Renal cyst fluid metabolites in ADPKD: kidney transplant recipients versus dialysis patients (human, untargeted LC-MS)

Cyst fluid was drawn from kidneys removed from people with autosomal dominant polycystic kidney disease, a hereditary disorder in which fluid-filled cysts progressively replace kidney tissue. Everyone sampled had end-stage kidney disease, but some were on dialysis while others already had a working kidney transplant and took immunosuppressive drugs such as mycophenolate mofetil. Cyst fluid is thought to form from plasma filtered into the cyst plus secretion by the cells lining it, so it can reflect both the patient's circulating metabolites and local cyst metabolism.

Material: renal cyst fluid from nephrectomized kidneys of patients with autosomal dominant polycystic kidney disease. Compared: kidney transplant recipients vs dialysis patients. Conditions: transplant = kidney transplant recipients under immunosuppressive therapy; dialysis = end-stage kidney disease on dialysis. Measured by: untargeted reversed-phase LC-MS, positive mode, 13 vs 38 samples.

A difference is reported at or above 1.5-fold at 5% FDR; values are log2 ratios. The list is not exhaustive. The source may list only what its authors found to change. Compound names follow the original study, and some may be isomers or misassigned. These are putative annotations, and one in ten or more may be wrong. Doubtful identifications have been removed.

Of 8 compounds compared, 4 were higher and 3 lower in “transplant” than in “dialysis”.

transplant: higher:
Molecule	Log2 fold change	Replicates agreeing
Mycophenolic acid glucuronide	+11.2	11/13
Carnitine	+2.7	11/13
Glutamine	+1.9	12/13
Fucose	+1.7	13/13

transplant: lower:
Metabolite	Log2 fold change	Replicates agreeing
Cinnamoylglycine	-6.3	11/13
Methylguanidine	-4.0	11/13
5-Hydroxyindoleacetic acid	-1.4	13/13

Mycophenolic acid glucuronide, the main metabolite of the immunosuppressant mycophenolate mofetil, is far higher in transplant recipients, which matches their drug therapy rather than cyst biology. Methylguanidine and cinnamoylglycine, solutes that build up when kidney function is lost, are lower in cysts from transplant recipients, consistent with clearance by a functioning graft. Several cysts often came from the same patient, and the transplant group consists of only a few people, so differences between individuals weigh heavily.